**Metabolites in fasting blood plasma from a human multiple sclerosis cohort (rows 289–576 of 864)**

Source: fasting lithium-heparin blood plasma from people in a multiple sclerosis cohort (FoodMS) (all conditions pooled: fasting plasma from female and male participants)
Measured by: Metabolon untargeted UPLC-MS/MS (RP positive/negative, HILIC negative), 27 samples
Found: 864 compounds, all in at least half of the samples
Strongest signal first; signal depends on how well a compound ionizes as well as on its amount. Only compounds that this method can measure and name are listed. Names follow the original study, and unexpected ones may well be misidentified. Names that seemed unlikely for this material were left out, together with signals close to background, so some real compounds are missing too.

| Rank | Metabolite | Found in |
| --- | --- | --- |
| 289 | PE 16:0_18:2 | 27/27 |
| 290 | PE 16:0_22:6 (tentative) | 27/27 |
| 291 | Pantothenic acid | 27/27 |
| 292 | Palmitoleamide (tentative) | 27/27 |
| 293 | 7alpha-Hydroxy-3-oxo-4-cholestenoic acid | 27/27 |
| 294 | PC 18:2_18:3 (tentative) | 26/27 |
| 295 | LPE 18:1 | 27/27 |
| 296 | Octadecanedioic acid | 27/27 |
| 297 | Homostachydrine (tentative) | 27/27 |
| 298 | Arabitol or Xylitol | 27/27 |
| 299 | CAR 5:0 | 27/27 |
| 300 | Sulfolithocholylglycine (tentative) | 27/27 |
| 301 | SM 18:0;O2/14:0 (tentative) | 27/27 |
| 302 | LPE 16:0 | 27/27 |
| 303 | Pregnenetriol disulfate (tentative) | 27/27 |
| 304 | CAR 18:2 (tentative) | 27/27 |
| 305 | Oleoylcholine | 27/27 |
| 306 | PE P-16:0/18:1 (tentative) | 27/27 |
| 307 | CAR 12:1 | 27/27 |
| 308 | Arachidonoylcholine | 27/27 |
| 309 | Stearidonic acid | 27/27 |
| 310 | cis-3,4-Methyleneheptanoylcarnitine | 27/27 |
| 311 | 2-Oxoglutaramic acid (tentative) | 27/27 |
| 312 | Indole-3-propionic acid | 27/27 |
| 313 | Sarcosine | 27/27 |
| 314 | Cer 18:1;O2/18:0 (tentative) | 27/27 |
| 315 | 4-Vinylphenol sulfate | 27/27 |
| 316 | 4-Acetamidobutanoic acid | 27/27 |
| 317 | N-Methylpipecolic acid | 27/27 |
| 318 | 3-Hydroxyisovaleric acid | 27/27 |
| 319 | Cholesterol sulfate | 27/27 |
| 320 | Azelaic acid | 27/27 |
| 321 | 3beta-Hydroxy-5-cholestenoic acid | 27/27 |
| 322 | MG 20:4 | 27/27 |
| 323 | 2-Keto-3-deoxygluconic acid | 27/27 |
| 324 | Sebacic acid | 27/27 |
| 325 | Cysteine-glutathione disulfide | 27/27 |
| 326 | Ethyl beta-D-glucopyranoside | 27/27 |
| 327 | Dihydrouridine | 27/27 |
| 328 | 3-Methylxanthine | 27/27 |
| 329 | Butyric acid or Isobutyric acid | 27/27 |
| 330 | PE 18:1_18:2 (tentative) | 27/27 |
| 331 | N-Acetylisoputreanine | 27/27 |
| 332 | 2-Methylserine | 27/27 |
| 333 | HexCer 18:2;O2/22:0 (tentative) | 27/27 |
| 334 | SM 31:1;O2 (tentative) | 27/27 |
| 335 | N,N-Dimethyl-Pro-Pro | 27/27 |
| 336 | Methionine sulfoxide | 27/27 |
| 337 | Stearoylcholine (tentative) | 27/27 |
| 338 | N-Acetylthreonine | 27/27 |
| 339 | Pregnenetriol sulfate (tentative) | 27/27 |
| 340 | Tartronic acid | 27/27 |
| 341 | Pentonic acid (tentative) | 27/27 |
| 342 | FA 12:2 (tentative) | 27/27 |
| 343 | Hypoxanthine | 27/27 |
| 344 | LPC 18:3 (tentative) | 27/27 |
| 345 | DG 18:1_20:4 (tentative) | 27/27 |
| 346 | Ascorbic acid 3-sulfate (tentative) | 27/27 |
| 347 | Pi-Methylimidazoleacetic acid | 27/27 |
| 348 | Fumaric acid | 27/27 |
| 349 | N1-Methyl-4-pyridone-3-carboxamide | 24/27 |
| 350 | PE P-16:0/18:2 (tentative) | 27/27 |
| 351 | CAR 8:0;OH | 27/27 |
| 352 | Galactonic acid | 23/27 |
| 353 | 3-Hydroxymyristic acid | 27/27 |
| 354 | Androstenediol monosulfate | 27/27 |
| 355 | gamma-Glu-Thr | 27/27 |
| 356 | Methylmalonic acid | 27/27 |
| 357 | Perfluorooctanesulfonic acid | 27/27 |
| 358 | CAR 18:0 | 27/27 |
| 359 | LPE 18:0 (tentative) | 27/27 |
| 360 | 5alpha-Pregnane-3beta,20alpha-diol disulfate | 27/27 |
| 361 | SM 18:1;O2/16:0;O | 27/27 |
| 362 | 2-Hydroxydecanoic acid | 27/27 |
| 363 | 7-Methylguanine | 27/27 |
| 364 | 3-Methylhistidine | 27/27 |
| 365 | 2,3-Dihydroxy-5-methylthio-4-pentenoic acid (tentative) | 27/27 |
| 366 | 3-Hydroxy-2-ethylpropionic acid | 27/27 |
| 367 | Caproic acid | 27/27 |
| 368 | Glycodeoxycholic acid | 25/27 |
| 369 | Glycerophosphoethanolamine | 27/27 |
| 370 | Inosine | 27/27 |
| 371 | 3-Hydroxydodecanoic acid | 27/27 |
| 372 | Orotic acid | 27/27 |
| 373 | Indole-3-acetic acid | 27/27 |
| 374 | 16alpha-Hydroxy-DHEA 3-sulfate | 27/27 |
| 375 | PI 16:0_18:2 | 27/27 |
| 376 | PE 18:0_22:6 (tentative) | 27/27 |
| 377 | CAR 6:0 | 27/27 |
| 378 | Indole-3-carboxaldehyde | 27/27 |
| 379 | N-Acetylarginine | 27/27 |
| 380 | CAR 16:1 (tentative) | 27/27 |
| 381 | 16-Hydroxyhexadecanoic acid | 27/27 |
| 382 | 4-Pyridoxic acid | 27/27 |
| 383 | 2-Hydroxynervonic acid (tentative) | 27/27 |
| 384 | gamma-Glu-Gly | 27/27 |
| 385 | 5alpha-Androstane-3beta,17beta-diol disulfate | 27/27 |
| 386 | Pristanic acid | 27/27 |
| 387 | DG 18:2_20:4 (tentative) | 27/27 |
| 388 | Urocanic acid | 27/27 |
| 389 | Decadienedioic acid | 27/27 |
| 390 | Taurocholenate sulfate (tentative) | 27/27 |
| 391 | SM 33:2;O2 (tentative) | 27/27 |
| 392 | CAR 14:0 | 27/27 |
| 393 | 1-Pyrroline-5-carboxylic acid | 27/27 |
| 394 | Hypotaurine | 27/27 |
| 395 | MG 16:1 (tentative) | 27/27 |
| 396 | 5-Methylthioribose | 27/27 |
| 397 | Orotidine | 27/27 |
| 398 | CAR 5:0;DC | 27/27 |
| 399 | DG 18:2_18:2 (tentative) | 25/27 |
| 400 | Phosphocholine | 27/27 |
| 401 | 1-Methyladenosine | 27/27 |
| 402 | HexCer 18:1;O2/24:1;OH (tentative) | 27/27 |
| 403 | CAR 11:1 | 27/27 |
| 404 | 1-Methylxanthine | 27/27 |
| 405 | gamma-Glu-Lys | 27/27 |
| 406 | Hydrocinnamic acid | 27/27 |
| 407 | Eicosanedioic acid | 27/27 |
| 408 | DG 18:1_18:1 (tentative) | 27/27 |
| 409 | HexCer 18:1;O2/18:0 | 27/27 |
| 410 | FA 22:2 | 27/27 |
| 411 | Salicylic acid | 27/27 |
| 412 | PS 18:0_18:1 | 27/27 |
| 413 | Oleoyl ethanolamide | 27/27 |
| 414 | 1-Ribosylimidazoleacetic acid (tentative) | 27/27 |
| 415 | N5-Acetylornithine | 27/27 |
| 416 | 3-Hydroxydecanoic acid | 27/27 |
| 417 | Taurolithocholic acid 3-sulfate | 27/27 |
| 418 | LPE P-18:0 (tentative) | 27/27 |
| 419 | Paraxanthine | 27/27 |
| 420 | PC P-16:0/16:1 (tentative) | 27/27 |
| 421 | Acetoacetic acid | 27/27 |
| 422 | 1-Methyl-4-imidazoleacetic acid | 27/27 |
| 423 | Guaiacol sulfate | 27/27 |
| 424 | Thymol sulfate | 23/27 |
| 425 | N-Formylmethionine | 27/27 |
| 426 | Pregnenolone sulfate | 27/27 |
| 427 | Maltose | 27/27 |
| 428 | Argininic acid (tentative) | 27/27 |
| 429 | Palmitoylethanolamide | 27/27 |
| 430 | gamma-Glu-Cit (tentative) | 27/27 |
| 431 | 3-Hydroxyisovalerylcarnitine | 27/27 |
| 432 | Octadecadienedioic acid (tentative) | 27/27 |
| 433 | gamma-Glu-Val | 25/27 |
| 434 | 3-Hydroxyadipic acid | 27/27 |
| 435 | 2-Oxobutanoic acid | 23/27 |
| 436 | 4-Allylphenol sulfate | 27/27 |
| 437 | 3-Methoxycatechol sulfate | 27/27 |
| 438 | CAR 10:0;OH | 27/27 |
| 439 | Dihydrocaffeic acid sulfate | 26/27 |
| 440 | 3-Hydroxystearic acid | 20/27 |
| 441 | FA 20:1;DC (tentative) | 27/27 |
| 442 | HexCer 18:2;O2/23:0 (tentative) | 26/27 |
| 443 | 3-Hydroxystachydrine (tentative) | 20/27 |
| 444 | 3-Hydroxypyridine sulfate | 27/27 |
| 445 | FA 22:3 (tentative) | 25/27 |
| 446 | Docosahexaenoylcholine | 27/27 |
| 447 | 1-Methylnicotinamide | 27/27 |
| 448 | gamma-Glu-Gln | 27/27 |
| 449 | Cer 40:2;O2 (tentative) | 20/27 |
| 450 | gamma-Glu-Leu | 27/27 |
| 451 | 2-Oxooctanoic acid | 27/27 |
| 452 | Cortisol | 27/27 |
| 453 | Phenyllactic acid | 27/27 |
| 454 | S1P | 27/27 |
| 455 | 21-Hydroxypregnenolone disulfate | 27/27 |
| 456 | 9-Hydroxystearic acid | 16/27 |
| 457 | Nicotinamide | 27/27 |
| 458 | 2-Oxoarginine (tentative) | 27/27 |
| 459 | gamma-Glu-Ala | 27/27 |
| 460 | S-Sulfocysteine | 27/27 |
| 461 | 6-Hydroxyindole sulfate | 27/27 |
| 462 | 7-Methylxanthine | 27/27 |
| 463 | MG 20:3 | 27/27 |
| 464 | Asparagine | 27/27 |
| 465 | 4-Ethylphenyl sulfate | 27/27 |
| 466 | 2-Aminophenol sulfate | 27/27 |
| 467 | Cysteinylglycine disulfide | 27/27 |
| 468 | Isoursodeoxycholic acid | 27/27 |
| 469 | 4-Allylpyrocatechol sulfate | 26/27 |
| 470 | Glycocholic acid | 27/27 |
| 471 | O-Sulfotyrosine | 27/27 |
| 472 | 3-Methylcatechol sulfate | 27/27 |
| 473 | Guanosine | 27/27 |
| 474 | Tridecenedioic acid (tentative) | 27/27 |
| 475 | Dihydroorotic acid | 27/27 |
| 476 | Methionine sulfone | 27/27 |
| 477 | 1,2,3-Benzenetriol sulfate | 24/27 |
| 478 | SM 38:3;O2 (tentative) | 27/27 |
| 479 | 5-Methyluridine | 27/27 |
| 480 | Cys-Gly | 27/27 |
| 481 | LPE P-16:0 (tentative) | 27/27 |
| 482 | 4-Ethylcatechol sulfate | 27/27 |
| 483 | Dihomo-linolenoylcholine | 27/27 |
| 484 | 3-Hydroxyhippuric acid | 27/27 |
| 485 | Cinnamoylglycine | 27/27 |
| 486 | LacCer 18:1;O2/22:0 (tentative) | 27/27 |
| 487 | N-Acetylputrescine | 27/27 |
| 488 | 2-Hydroxyisocaproic acid | 27/27 |
| 489 | 5alpha-Pregnane-3beta,20alpha-diol monosulfate | 27/27 |
| 490 | 2-Aminoheptanoic acid | 27/27 |
| 491 | FA 22:3 | 25/27 |
| 492 | gamma-Glu-Met | 27/27 |
| 493 | MG 14:0 | 25/27 |
| 494 | PC 16:1_18:3 (tentative) | 21/27 |
| 495 | Hydroxyasparagine | 27/27 |
| 496 | Hexadecanedioic acid | 27/27 |
| 497 | Suberic acid | 27/27 |
| 498 | CAR 4:0;OH | 27/27 |
| 499 | 1,7-Dimethyluric acid | 27/27 |
| 500 | Androsterone glucuronide | 27/27 |
| 501 | N-Acetylglutamine | 27/27 |
| 502 | Benzoic acid | 27/27 |
| 503 | 5-Acetylamino-6-formylamino-3-methyluracil | 24/27 |
| 504 | 3-Hydroxyhexanoic acid | 27/27 |
| 505 | 3-Amino-2-piperidone | 27/27 |
| 506 | Dimethyl sulfone | 27/27 |
| 507 | Glutaric acid | 27/27 |
| 508 | Phosphoethanolamine | 27/27 |
| 509 | 2-Hydroxy-4-(methylthio)butanoic acid | 27/27 |
| 510 | 2-Hydroxy-3-methylpentanoic acid | 27/27 |
| 511 | Tetradecanedioic acid | 27/27 |
| 512 | Methyl 4-hydroxybenzoate sulfate | 25/27 |
| 513 | 3-Hydroxyoctanoic acid | 27/27 |
| 514 | S-Methylcysteine | 27/27 |
| 515 | Biliverdin | 27/27 |
| 516 | LPC 24:0 | 27/27 |
| 517 | 6-Bromotryptophan | 27/27 |
| 518 | Taurochenodeoxycholic acid | 27/27 |
| 519 | Glycodeoxycholic acid 3-sulfate | 27/27 |
| 520 | 2-Methylcitric acid or Homocitric acid | 25/27 |
| 521 | Heptanoic acid | 27/27 |
| 522 | DG 16:0_18:2 (tentative) | 27/27 |
| 523 | Dodecanedioic acid | 27/27 |
| 524 | Cer 18:2;O2/18:0 (tentative) | 27/27 |
| 525 | Levulinic acid | 24/27 |
| 526 | N-Acetylmethionine | 27/27 |
| 527 | Glycoursodeoxycholic acid | 27/27 |
| 528 | CAR 24:0 (tentative) | 27/27 |
| 529 | FA 10:1 | 27/27 |
| 530 | 4-Vinylcatechol sulfate | 25/27 |
| 531 | N-Palmitoyl serine | 27/27 |
| 532 | Cer 18:0;O2/16:0 | 27/27 |
| 533 | Cholic acid | 27/27 |
| 534 | Erythritol | 27/27 |
| 535 | gamma-Glu-His | 27/27 |
| 536 | N-Acetylglutamic acid | 27/27 |
| 537 | N-Acetylcarnosine | 27/27 |
| 538 | Docosanedioic acid | 27/27 |
| 539 | Cer 18:2;O2/16:0 (tentative) | 27/27 |
| 540 | 5-Hydroxylysine | 27/27 |
| 541 | 2'-O-Methylcytidine | 27/27 |
| 542 | CAR 26:0 (tentative) | 27/27 |
| 543 | Glycochenodeoxycholic acid 3-sulfate | 27/27 |
| 544 | Sedoheptulose | 20/27 |
| 545 | 3-Methylglutaconic acid | 27/27 |
| 546 | 5alpha-Pregnane-3beta,20beta-diol monosulfate | 27/27 |
| 547 | MG 22:6 | 26/27 |
| 548 | 3-Methoxytyrosine | 27/27 |
| 549 | Citraconic acid or Glutaconic acid | 27/27 |
| 550 | MG 18:3 | 26/27 |
| 551 | 2-Hydroxybehenic acid | 27/27 |
| 552 | 3-Methylglutarylcarnitine | 27/27 |
| 553 | N-Acetylhistidine | 27/27 |
| 554 | Pregnanediol 3-O-glucuronide | 27/27 |
| 555 | 2-Hydroxyoctanoic acid | 27/27 |
| 556 | Ribitol | 27/27 |
| 557 | Ectoine | 27/27 |
| 558 | Cortisone | 27/27 |
| 559 | Kynurenine | 27/27 |
| 560 | Hydantoin-5-propionic acid | 27/27 |
| 561 | Kynurenic acid | 27/27 |
| 562 | Thyroxine | 27/27 |
| 563 | N2-Acetyl-N6,N6-dimethyllysine | 27/27 |
| 564 | CAR 26:1 (tentative) | 27/27 |
| 565 | N2,N2-Dimethylguanosine | 27/27 |
| 566 | 3-Hydroxybutyrylglycine | 27/27 |
| 567 | Cer 17:1;O2/16:0 (tentative) | 27/27 |
| 568 | Perfluorooctanoic acid | 27/27 |
| 569 | LPE P-18:1 (tentative) | 27/27 |
| 570 | Etiocholanolone glucuronide | 27/27 |
| 571 | N-Oleoyl serine | 27/27 |
| 572 | Adipic acid | 27/27 |
| 573 | FA 16:1;DC (tentative) | 27/27 |
| 574 | N-Acetyl-beta-alanine | 27/27 |
| 575 | N-Acetylneuraminic acid | 27/27 |
| 576 | Methylsuccinic acid | 27/27 |